# Metabolites in abdomens of germ-free honey bee workers (Apis mellifera), negative-ion LC-MS

Newly emerged worker honey bees were reared germ-free, without their normal gut bacteria, for five days, and their whole abdomens were extracted with methanol–water for untargeted metabolite profiling. The abdomen holds the fat body, the insect's main metabolic and immune organ, along with the gut and its contents. These germ-free bees are the unsupplemented controls in a study of how the bacterial fermentation product butyrate affects bee lipid metabolism and immunity.

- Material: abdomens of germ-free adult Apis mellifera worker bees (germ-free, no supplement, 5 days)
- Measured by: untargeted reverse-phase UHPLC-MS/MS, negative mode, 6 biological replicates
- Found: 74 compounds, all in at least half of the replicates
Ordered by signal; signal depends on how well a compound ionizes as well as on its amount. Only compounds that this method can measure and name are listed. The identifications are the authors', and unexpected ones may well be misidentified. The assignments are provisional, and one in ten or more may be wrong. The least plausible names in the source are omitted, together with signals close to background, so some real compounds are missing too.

- Gluconic acid
- Citric acid
- LPE 18:1
- LPE 18:0
- Aconitic acid
- LPE 18:3
- LPE 16:0
- Malic acid
- 3-Hydroxy-3-methylglutaric acid
- LPE 18:2
- Uridine
- Trehalose
- Fructose 6-phosphate
- Deoxyguanosine
- LPE 16:1
- Tryptophan
- IMP
- Succinic acid
- Riboflavin
- Xanthosine
- Guanosine
- N-Acetyldopamine
- Kynurenine
- Phenylalanine
- Glycerophosphoinositol
- 2-Hydroxy-3-methylbutyric acid
- N-Acetylgalactosamine
- Glutamic acid
- 2-Oxoadipic acid
- Deoxyuridine
- Tyrosine
- Taurine
- N-Acetylglutamic acid
- Caffeic acid
- Glycerol 3-phosphate
- Biopterin
- LPA 16:0
- Methylmalonic acid
- 4-Hydroxyphenyllactic acid
- 4-Hydroxycinnamic acid
- 2-Oxoglutaric acid
- Asn-Ile
- Thr-Leu
- Xanthine
- Ala-Leu
- Aspartic acid
- UMP
- Pentose
- N-Acetylaspartic acid
- N-Acetylglucosamine 6-phosphate
- Orotic acid
- GMP
- 3-Phosphoglyceric acid
- Pseudouridine
- Asparagine
- Asp-Phe
- Ala-Ile
- Adenylosuccinic acid
- Asn-Leu
- Nicotinic acid
- Ala-Phe
- Pro-Trp
- 4'-Phosphopantothenic acid
- FMN
- 10-Hydroxydecanoic acid
- Asn-Val
- Cytidine 3'-monophosphate
- 2-Isopropylmalic acid
- Ser-Val
- 3-Hydroxyanthranilic acid
- Pro-Ile
- AMP
- Methionine sulfoxide
- Asn-Phe

The strongest signals are gluconic acid and citric acid, followed by several lysophosphatidylethanolamines, mainly with 18:1, 18:0, 18:3 and 16:0 chains. Many citric acid cycle intermediates are detected, including aconitic, malic, succinic and 2-oxoglutaric acids. Because the whole abdomen includes the gut and crop, plant-type compounds such as caffeic and 4-hydroxycinnamic acid may come from food rather than from bee tissue.